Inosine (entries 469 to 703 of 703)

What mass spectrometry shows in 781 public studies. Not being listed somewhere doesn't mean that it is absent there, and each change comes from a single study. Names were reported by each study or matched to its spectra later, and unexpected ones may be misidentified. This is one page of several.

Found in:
- anther (Triticum aestivum with Fusarium graminearum) — 1 study
- leaf (Triticum aestivum) — 1 study
- grain (Triticum aestivum) — 1 study
- bloodstream form (Trypanosoma brucei) — 1 study
- seed (Ulmus parvifolia) — 1 study
- mycelium (Verticillium dahliae) — 1 study
- seed (Vicia faba) — 1 study
- cultured cells (Yarrowia lipolytica) — 1 study
- leaf (Zea mays) — 1 study
- rhizosphere soil (microbial community) — 1 study
- salt marsh sediment (microbial community) — 1 study
- pasture forage (microbial community) — 1 study
- compost (microbial community) — 1 study
- forest soil (microbial community) — 1 study
- aerobic granular sludge (microbial community) — 1 study
- soil (microbial community with Glycine max) — 1 study
- cultured cells (microbial community) — 1 study
- enrichment culture (microbial community) — 1 study
- hindgut (microbial community with Apis mellifera) — 1 study
- rhizosphere soil (microbial community with Solanum lycopersicum) — 1 study
- rhizosphere soil (microbial community with Solanum lycopersicum with Ralstonia solanacearum) — 1 study
- rhizosphere soil (microbial community with Zea mays) — 1 study
- anaerobic microcosm (microbial community) — 1 study
- plastisphere (microbial community) — 1 study
- rhizosphere soil (microbial community with Carthamus tinctorius) — 1 study
- fermented soybean (microbial community with Glycine max) — 1 study
- fermented vegetable (microbial community with Brassica napus with Allium chrysanthum) — 1 study
- seawater (microbial community) — 1 study
- hot spring microbial mat (microbial community) — 1 study
- supragingival dental plaque (microbial community with Homo sapiens) — 1 study
- stinky tofu brine (microbial community with Glycine max) — 1 study
- hindgut (microbial community with Bombus terrestris) — 1 study
- rhizosphere soil (microbial community with Glycine max) — 1 study

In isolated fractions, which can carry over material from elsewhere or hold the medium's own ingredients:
- cultured cells, extracellular vesicles (Alicyclobacillus acidoterrestris) — 1 study
- cell suspension culture, soluble fraction (Arabidopsis thaliana) — 1 study
- leaf surface, surface wash (Arabidopsis thaliana) — 1 study
- cultured cells, culture medium (Aspergillus fumigatus) — 1 study
- cultured cells, culture medium (Bacillus subtilis) — 1 study
- root exudates (Brassica rapa) — 1 study
- cultured cells, culture medium (Enterococcus faecalis) — 1 study
- cultured cells, culture medium (Enterococcus faecium) — 1 study
- cultured cells, cell extract (Escherichia coli) — 1 study
- culture medium (Escherichia coli) — 1 study
- cultured cells, culture medium (Escherichia coli) — 1 study
- root, root exudate (Gardenia jasminoides) — 1 study
- seawater, dissolved metabolites (Gorgonia ventalina) — 1 study
- root exudate (Haloxylon ammodendron) — 1 study
- PANC-1 cells, culture medium (Homo sapiens) — 1 study
- Ect1/E6E7 cells, culture medium (Homo sapiens) — 1 study
- Ect1/E6E7 cells, culture medium (Homo sapiens with Gardnerella vaginalis) — 1 study
- Ect1/E6E7 cells, culture medium (Homo sapiens with Lactobacillus crispatus) — 1 study
- End1/E6E7 cells, culture medium (Homo sapiens) — 1 study
- End1/E6E7 cells, culture medium (Homo sapiens with Gardnerella vaginalis) — 1 study
- End1/E6E7 cells, culture medium (Homo sapiens with Lactobacillus crispatus) — 1 study
- VK2/E6E7 cells, culture medium (Homo sapiens) — 1 study
- VK2/E6E7 cells, culture medium (Homo sapiens with Gardnerella vaginalis) — 1 study
- VK2/E6E7 cells, culture medium (Homo sapiens with Lactobacillus crispatus) — 1 study
- gastric cancer organoids, culture medium (Homo sapiens) — 1 study
- HCE-T cells, culture medium (Homo sapiens) — 1 study
- HepaRG cells, culture medium (Homo sapiens) — 1 study
- hepatocytes, culture medium (Homo sapiens) — 1 study
- cultured cells, culture medium (Lacticaseibacillus rhamnosus) — 1 study
- cultured cells, culture medium (Lactobacillus crispatus) — 1 study
- root exudate, culture medium (Medicago sativa) — 1 study
- cultured cells, culture medium (Micromonas pusilla) — 1 study
- proximal colon, mucus (Mus musculus) — 1 study
- mid colon, mucus (Mus musculus) — 1 study
- bone marrow-derived macrophages, culture medium (Mus musculus) — 1 study
- MSIE cells, culture medium (Mus musculus) — 1 study
- root, root exudates (Musa acuminata) — 1 study
- cultured cells, culture medium (Myxococcus xanthus) — 1 study
- root exudate (Oryza sativa) — 1 study
- seawater, dissolved metabolites (Plexaura homomalla) — 1 study
- seawater, dissolved metabolites (Porites astreoides) — 1 study
- cultured cells, culture medium (Proteus mirabilis) — 1 study
- root, root exudate (Prunus persica) — 1 study
- seawater, dissolved metabolites (Pseudodiploria strigosa) — 1 study
- seawater, dissolved metabolites (Ramicrusta textilis) — 1 study
- cultured cells, culture medium (Rhizopus microsporus) — 1 study
- seawater, dissolved metabolites (Siderastrea siderea) — 1 study
- cultured cells, culture medium (Synechococcus elongatus) — 1 study
- cultured cells, culture medium (Thalassiosira pseudonana) — 1 study
- cultured cells, culture medium (Thalassiosira pseudonana with Stenotrophomonas sp. SKA14) — 1 study
- cultured cells, culture medium (Trypanosoma congolense) — 1 study
- culture medium (Trypanosoma congolense) — 1 study
- seawater, dissolved fraction (microbial community) — 1 study
- synthetic bacterial community culture, culture medium (microbial community) — 1 study
- gut microbiome culture, culture medium (microbial community) — 1 study
- coral reef seawater, dissolved fraction (microbial community) — 1 study
- seawater, dissolved metabolites (microbial community) — 1 study
- biological soil crust, soil water (microbial community) — 1 study

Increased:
- human T cells expanded in culture from peripheral blood mononuclear cells after anti-CD3/CD28 activation; 10 mM lactic acid vs control medium (12 days): 1.5× (n=4)
- blood plasma of 40-week-old rats; spontaneously hypertensive rats vs Wistar-Kyoto rats: 2.7× (n=6)
- EDTA blood plasma of adults; transplant recipients without GvHD (day 90) vs healthy sibling donors: 1.5× (n=31)
- blood serum of male mice on a 60% high-fat diet; ApcMin/+ vs wild type, both on a high-fat diet: 15× (n=6)
- blood serum of 13-day-old neonatal mice; experimental NEC vs healthy control: 4.9× (n=4)
- human blood serum; liver cirrhosis vs healthy: 1.5× (n=26)
- blood serum of adult women; breast cancer vs healthy controls: 1.8× (n=27)
- breast tissue from women with hormone receptor-positive invasive breast cancer; tumour vs adjacent normal tissue, patients over 65: 1.7× (n=9)
- splenic CD8+ T cells from 8-week-old C57BL/6J mice, cultured in vitro; 48 h activation vs naive (0 h): 12× (n=3)
- splenic CD8+ T cells from 8-week-old C57BL/6J mice, cultured in vitro; 96 h after activation vs naive (0 h): 2.4× (n=3)
- Aeromonas veronii C4 cells; ssrA (tmRNA) deletion vs wild type: 1.8× (n=6)
- mycelium of Streptomyces strain KH13 (Streptomyces virginiae) scraped from CPDA plates; confrontation culture with fungal pathogen vs KH13 grown alone: 1.5× (n=3)
- cultured cells of the coccolithophore Gephyrocapsa oceanica RCC1303; phosphorus stress vs nutrient replete: 3.8× (n=3)
- cultured cells of the raphidophyte Heterosigma akashiwo CCMP2393; nitrogen stress vs nutrient replete: 4.2× (n=3)
- Schizosaccharomyces pombe 972 h- cells grown in EMM2 minimal medium; 0.02% glucose (starvation) vs 2% glucose: 2.1× (n=3)
- Streptococcus pneumoniae D39 cells grown in chemically defined medium; spxB mutant vs wild type: 1.9× (n=6)
- Escherichia coli K-12 cells grown in shake flasks; pyruvate vs glucose as carbon source: 1.7× (n=3)
- Escherichia coli K-12 cells grown in shake flasks; stationary phase (3 d) vs exponential phase, on glucose: 12× (n=3)
- Escherichia coli K-12 cells grown in shake flasks; NCM3722 vs BW25113, both on glucose: 2.1× (n=3)
- dehulled developing grains from superior spikelets of field-grown rice; elevated temperature vs ambient, superior spikelets at 30 days after flowering: 10× (n=6)
- culture supernatant of human Ect1/E6E7 ectocervical epithelial cells; live G. vaginalis (24 h) vs untreated: 1.8× (n=3)
- culture supernatant of human Ect1/E6E7 ectocervical epithelial cells; live L. crispatus (24 h) vs untreated: 1.6× (n=3)
- embryos laid by blood-fed Anopheles gambiae females; maternal AgTL2 knockdown vs dsGFP control, embryos at 36-38 h after laying: 2.5× (n=3)
- feces of mice; ketogenic diet vs control purified diet: 3.8× (n=5)
- colonic feces of mice; Dubosiella newyorkensis DSM103457 gavage vs PBS, both in L-NAME/high-salt hypertensive mice: 2.6× (n=6)
- colonic feces of Sprague-Dawley rats; podophyllotoxin vs control: 7.6× (n=7)
- feces of male C57BL/6J mice; azithromycin exposure vs no antibiotic: 7.1× (n=10)
- feces of female C57BL/6J mice; antibiotic treatment vs untreated: 13× (n=8)
- black soybeans during Sojae Semen Praeparatum fermentation; day 5 pre-fermentation vs day 0 steamed beans: 5.8× (n=3)
- culture medium conditioned for 24 h by human primary fibroblasts; nicotinamide riboside (1 mM, 24 h) vs vehicle: 7.3× (n=3)
- culture medium conditioned for 24 h by human primary fibroblasts; nicotinamide riboside (1 mM, 24 h) vs vehicle, both in WRN knockdown: 4.1× (n=3)
- dehusked grain of Hassawi red rice (Oryza sativa); multiplex Hd2/Hd4/Hd5/GS3/GN1a/Sd1 mutant vs wild type: 1.6× (n=3)
- mature loquat (Eriobotrya japonica) honey made by honey bees vs floral nectar of loquat (Eriobotrya japonica); loquat honey vs loquat nectar: quantified only in loquat honey (n=3)
- top 5 mm of a hot spring chlorophototrophic microbial mat (Mushroom Spring, Yellowstone); late morning (11:00 h) vs predawn (03:00 h): 2.1× (n=3)
- intestine of adult female AB strain zebrafish; ciprofloxacin (5,000 ng/L, 30 days) vs unexposed: 14× (n=3)
- whole larvae of the parasitic nematode Anisakis simplex; L4 larvae (from dolphin) vs L3 larvae (from hake): 2.2× (n=4)
- rosette leaves of four-week-old Arabidopsis thaliana plants; P. syringae infection 12 h vs 0 h, Col-0: 4.1× (n=6)
- leaves of Zea mays B73 seedlings; PEG-6000 osmotic stress (48 h) vs before treatment: 2× (n=3)
- leaves of 2-month-old greenhouse-grown Amaranthus caudatus plants; cultivar Emerald Tassels vs Coral Fountain: 1.9× (n=3)
- leaves of potato (Solanum tuberosum) plantlets; P. infestans 96 hpi vs before inoculation, susceptible cultivar Favorita: 8.3× (n=6)
- leaves of 5-week-old Arabidopsis thaliana plants (Col-0 background); P. syringae DC3000 vs mock (72 h), wild type Col-0: 3× (n=4)
- leaves of 5-week-old Arabidopsis thaliana plants (Col-0 background); P. syringae DC3000 vs mock (72 h), med16 mutant: 4.4× (n=4)
- leaves of 5-week-old Arabidopsis thaliana plants (Col-0 background); P. syringae DC3000 vs mock (72 h), med18 mutant: 2.4× (n=4)
- leaves of 5-week-old Arabidopsis thaliana plants (Col-0 background); P. syringae DC3000 vs mock (72 h), med25 mutant: 2.8× (n=4); this study has 3 more such comparisons
- liver of mouse embryos in late gestation; embryonic day 19.5 vs 15.5: 2.5× (n=6)
- liver of C57BL/6 mice; manganese exposure vs vehicle, postnatal day 56: 1.6× (n=6)
- liver of C57BL/6 mice; postnatal day 56 vs postnatal day 21, vehicle-treated: 1.7× (n=6)
- thioglycolate-elicited peritoneal macrophages of mice, adherence-purified in culture; GABA during elicitation vs no GABA, both M1-polarized for 12 h: 3.1× (n=6)
- thioglycolate-elicited peritoneal macrophages of mice, adherence-purified in culture; M1 polarization with LPS ± IFN-γ (12 h) vs unpolarized, both after GABA: 3.5× (n=6)
- rhizosphere soil of tomato (Solanum lycopersicum) plants; Ralstonia solanacearum inoculated vs uninoculated, both at 25 °C: 2.5× (n=6)
- rhizosphere soil of tomato (Solanum lycopersicum) plants; Ralstonia solanacearum inoculated vs uninoculated, both at 35 °C: 2.1× (n=6)
- roots of soil-grown Arabidopsis thaliana plants; rsl2 rsl4 double mutant vs wild type Col-0: 8.3× (n=3)
- roots of wild soybean (Glycine soja) plants; low potassium (2 weeks) vs control, barren-tolerant ecotype GS2: 2.2× (n=4)
- roots of wild soybean (Glycine soja) plants; barren-tolerant ecotype GS2 vs common ecotype GS1, both under control potassium: 1.7× (n=4)
- root exudates of hydroponically grown Oryza sativa Zhonghua 11 plants; PpPEPC1b overexpression vs wild type, both under low phosphate: 1.8× (n=3)
- dissolved metabolites solid-phase extracted from 0.2 µm-filtered Caribbean seawater after 8 h incubation in tanks; Gorgonia ventalina exudates vs seawater incubated without organisms: 7.8× (n=3)
- Changsha stinky tofu fermentation brine; 30 days vs 0 days of fermentation: 2.4× (n=6)
- Changsha stinky tofu fermentation brine; 45 days vs 0 days of fermentation: 2.7× (n=6)
- Changsha stinky tofu fermentation brine; 60 days vs 0 days of fermentation: 2.2× (n=6)
- culture supernatant of human VK2/E6E7 vaginal epithelial cells; live G. vaginalis (24 h) vs untreated: 1.6× (n=3)

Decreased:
- human A549 lung adenocarcinoma cells; influenza A H1N1 (WSN) infection vs mock: 5.3× (n=6)
- knee articular cartilage of wild-type male mice; 18-month-old vs 2-month-old: 1.5× (n=6)
- surgically resected human ascending aorta tissue; thoracic aortic aneurysm vs non-diseased aorta: 2× (n=21)
- axenic amastigotes of Leishmania lainsoni EGFP clone; stationary phase vs exponential phase, axenic amastigotes: 2.8× (n=4)
- axenic amastigotes of Leishmania lainsoni EGFP clone; potassium antimonyl tartrate (48 h) vs untreated exponential phase, axenic amastigotes: 1.9× (n=4)
- axenic amastigotes of Leishmania lainsoni EGFP clone vs promastigotes of Leishmania lainsoni EGFP clone; axenic amastigotes vs promastigotes, both in exponential phase: 3× (n=4)
- blood plasma of Chinchilla rabbits; Nitroproston vs saline vehicle, 2 min after i.v. injection: 13× (n=6)
- blood plasma of Chinchilla rabbits; Nitroproston vs saline vehicle, 8 min after i.v. injection: 4.7× (n=6)
- blood plasma of Chinchilla rabbits; Nitroproston vs saline vehicle, 18 min after i.v. injection: 3.6× (n=6)
- blood plasma of Chinchilla rabbits; Nitroproston vs saline vehicle, 24 min after i.v. injection: 3.2× (n=6)
- blood plasma of Chinchilla rabbits; Nitroproston vs saline vehicle, 60 min after i.v. injection: 5.8× (n=6)
- blood serum of 13-day-old neonatal mice; B. infantis YLGB-1496 low dose vs saline, both with experimental NEC: 4.5× (n=4)
- serum of adult COVID-19 patients without major comorbidities; fatal vs asymptomatic COVID-19: 2.6× (n=16)
- blood serum of 7-week-old female C57BL/6 mice; Envigo (hyperparasitemia-susceptible) vs Jackson (resistant) vendor mice: 3.8× (n=6)
- human blood serum from fasting adults; type 2 diabetes vs healthy: 2.2× (n=20)
- culture supernatant of mouse bone marrow-derived macrophages; LPS (4 h) then ATP (30 min) vs unstimulated, wild type: 1.7× (n=8)
- brain of rats; middle cerebral artery occlusion stroke vs sham surgery: 2.8× (n=6)
- myotubes differentiated in culture from mouse C2C12 myoblasts; 200 µM resveratrol (4 h) vs untreated: 3.3× (n=3)
- colon tissue of male C57BL/6 mice; DSS-induced colitis vs healthy control: 7.4× (n=6)
- Auxenochlorella pyrenoidosa cells from 60-day co-cultures with lake-water bacteria; low florfenicol vs none, both with PLA microplastics: 2× (n=3)
- brain heart infusion broth culture medium of Fusobacterium mortiferum ATCC 25557; broth after Fusobacterium mortiferum growth vs uninoculated broth: 4.2× (n=4)
- exosomes (extracellular vesicles) isolated from cultures of Alicyclobacillus acidoterrestris DSM 3922; acid stress at pH 2.5 vs control at pH 4.0: 1.5× (n=4)
- Candida glabrata cells incubated in DMEM; ASN2 deletion vs wild type, both 3 h in DMEM: 5.9× (n=6)
- cells of the halotolerant microalga Chlorella sp. AMC-2 grown in synthetic aquaculture wastewater with 100 µg/L norfloxacin; 15 ppt vs 1 ppt salinity, both with 100 µg/L norfloxacin: 4.9× (n=3)
- cells of the clinical Escherichia coli isolate MS14386; pooled human serum vs RPMI medium (2 h): 7.2× (n=6)
- cells of Streptococcus pneumoniae blood isolate 4559 (serotype 14); RPMI + galactose vs RPMI + glucose: 7.3× (n=6)
- cells of Streptococcus pneumoniae ear isolate 947 (serotype 14); RPMI + galactose vs RPMI + glucose: 4.4× (n=6)
- Schizosaccharomyces pombe 972 h- cells grown in EMM2 minimal medium; 0% glucose (fasting) vs 2% glucose: 3.4× (n=3)
- Schizosaccharomyces pombe 972 h- cells grown in EMM2 minimal medium; 0.03% glucose vs 2% glucose: 3.2× (n=3)
- Schizosaccharomyces pombe 972 h- cells grown in EMM2 minimal medium; 0.04% glucose vs 2% glucose: 1.6× (n=3)
- Schizosaccharomyces pombe 972 h- cells grown in EMM2 minimal medium; 0.08% glucose vs 2% glucose: 8× (n=3)
- Schizosaccharomyces pombe 972 h- cells grown in EMM2 minimal medium; 0.1% glucose vs 2% glucose: 4.8× (n=3)
- Streptococcus pneumoniae D39 cells grown in chemically defined medium; manganese stress vs untreated: 3.8× (n=6)
- methanol extracts of Escherichia coli BL21-derived expression strains grown in LB; IPTG plus PPDA vs no inducer, BL21(IL3) pET15b-eGFP: 2.2× (n=3)
- Streptococcus suis ATCC 700794 cells grown in Todd-Hewitt broth to exponential phase; tylosin-selected macrolide-resistant strain vs sensitive parent strain: 1.7× (n=6)
- DMEM/F12 culture medium; E. coli-conditioned vs fresh DMEM/F12 medium: 3.9× (n=5)
- low-molecular-weight (<3 kDa) fraction of bacterial culture medium (BHI broth); Enterobacter ludwigii culture supernatant vs uninoculated medium: 1200× (n=3)
- definitive endoderm cells differentiated from human pluripotent stem cells vs human pluripotent stem cells; definitive endoderm vs pluripotent stem cells, wild type: 7.1× (n=8)
- stool of human infants vs stool of postpartum mothers; infants vs their mothers, 3 months postpartum: 6.1× (n=41)
- colonic feces of mice; L-NAME/high-salt hypertension vs normal control: 2.8× (n=6)
- feces of C57BL/6J mice; DSS-induced colitis vs control: 15× (n=5)
- feces of male C57BL/6 mice; doxorubicin (5 mg/kg weekly, 5 weeks) vs saline: 2.3× (n=8)
- feces of mice; high-fat diet vs control diet: 2.5× (n=3)
- feces of gnotobiotic C57BL/6J mice; bacterial colonization vs germ-free, at 9 weeks: 32× (n=4)
- feces of gnotobiotic C57BL/6J mice; bacteria plus yeast colonization vs germ-free, at 9 weeks: 25× (n=4)
- faeces of 8-week-old male C57BL/6 mice; antibiotic cocktail (3 days) vs untreated: 7.2× (n=38)
- feces of 12-day-old Ross 308 broiler chickens; delayed placement (24 h) vs direct placement, Ross 308 chicks: 3× (n=11)
- feces of infants with IgE-mediated cow's milk allergy; synbiotic-supplemented vs standard amino acid formula for 6 months, infants who outgrew the allergy: 4.6× (n=10)
- cow milk fermented by Lactococcus lactis kefir isolates; 96 h vs 0 h of Lactococcus lactis milk fermentation: 1.5× (n=11)
- Huang Suan fermented vegetable made from young rapeseed pods and Allium chrysanthum; fermentation day 10 vs day 0: 61× (n=3)
- Huang Suan fermented vegetable made from young rapeseed pods and Allium chrysanthum; fermentation day 15 vs day 0: 65× (n=3)
- Huang Suan fermented vegetable made from young rapeseed pods and Allium chrysanthum; fermentation day 20 vs day 0: 36× (n=3)
- heads of mixed-sex adult Drosophila melanogaster on the iso31 background; fumin mutant vs iso31 control: 1.8× (n=5)
- heart tissue of mice; cardiovascular-kidney-metabolic syndrome model vs control: 4.8× (n=12)
- left ventricular myocardium of male C57BL/6J mice; myocardial ischemia-reperfusion (infarct border zone) vs sham: 2.4× (n=8)
- hindguts of gnotobiotic Apis mellifera carnica worker bees; colonized with full BeeCom vs microbiota-deprived: 2.8× (n=10)
- jejunal contents of 21-day-old Bamei suckling piglets; early supplementary milk replacer vs sow's milk only: 1.8× (n=17)
- kidney of adult male C57BL/6 mice; ischemia-reperfusion injury vs sham surgery (day 21): 2.6× (n=4)
- kidney of adult male C57BL/6 mice; unilateral ischemia-reperfusion vs sham surgery (day 10): 9.9× (n=4)
- left kidneys of male C57BL/6J mice; unilateral ureteral obstruction (14 days) vs sham, Insig1 flox/flox controls: 1.9× (n=5)
- leaves of 2-month-old greenhouse-grown Amaranthus cruentus plants; cultivar Hopi Red Dye vs Golden Giant: 1.6× (n=3)
- leaves of field-grown Vitis vinifera 'Malvasia Fina' vines; esca scorched leaves vs healthy vines: 1.6× (n=6)
- leaves of 5-week-old Arabidopsis thaliana plants (Col-0 background); med25 mutant vs wild type, both 72 h after P. syringae infection: 2.4× (n=4)
- primary mammary epithelial cells of dairy cows expanded in culture; complete medium vs medium lacking all essential amino acids (6 h): 3× (n=6)
- medial prefrontal cortex of adult male C57BL/6J mice; sodium butyrate (5 g/L, 1 week) vs untreated, both Scgn knockout: 2.1× (n=6)
- lyophilized dairy products made from cow's milk; yogurt (fermented) vs non-fermented milk: 4.3× (n=5)
- human PC-3M prostate cancer cells; KMT9α siRNA knockdown vs control siRNA (72 h): 2× (n=6)
- mouse RAW 264.7 macrophage cells; LPS (1 µg/ml, 24 h) vs vehicle: 2.2× (n=7)
- polar metabolite extracts of mouse RAW 264.7 macrophage cells; LPS (100 ng/ml, 24 h) vs untreated: 1.7× (n=3)
- rhizosphere soil of poplar plantations; high-rate biogas slurry (375 m3/ha/yr) vs untreated: 2× (n=3)
- rhizosphere soil of flowering safflower (Carthamus tinctorius) in field plots in Yunnan; tobacco–safflower rotation at Longpan vs soybean–safflower rotation at Chenghai: 1.6× (n=6)
- roots of Peucedanum praeruptorum plants; fruiting vs vegetative stage (root): 4.6× (n=3)
- developing seeds of Vicia faba; 45 vs 30 days after anthesis, grain cultivar QiDou No.2: 4.5× (n=6)
- skeletal muscle of adult male C57BL/6J mice; high-fat diet vs standard diet, wild type: 1.5× (n=5)
- skin biopsies from the lower leg of older human adults; acute wound edge day 1 vs unwounded skin: 1.8× (n=13)
- skin biopsies from the lower leg of older human adults; acute wound edge day 7 vs unwounded skin: 1.7× (n=13)
- stems of Peucedanum praeruptorum plants; flowering vs vegetative stage (stem): 31× (n=3)
- stems of Peucedanum praeruptorum plants; fruiting vs vegetative stage (stem): 8.2× (n=3)
- Toxoplasma gondii RH tachyzoites grown in human foreskin fibroblasts and harvested on ice; Kelch13/EPS15/PPG1 triple knockdown vs parental TIR1, both 36 h auxin: 2.1× (n=3)

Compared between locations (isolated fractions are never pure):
- Solanum habrochaites; glandular trichomes vs leaves, S. habrochaites LA1777: 1.7× higher (n=3)
- Peucedanum praeruptorum; root vs leaf, vegetative stage: 14× higher (n=3)
- particulate matter (>0.7 µm) collected on GF/F filters from western Atlantic Ocean seawater; below 1000 m vs upper 150 m: 6.4× lower (n=9)
- particulate matter (>0.7 µm) collected on GF/F filters from western Atlantic Ocean seawater; 175–930 m vs upper 150 m: 3.8× lower (n=19)
- Peucedanum praeruptorum; stem vs leaf, vegetative stage: 17× higher (n=3)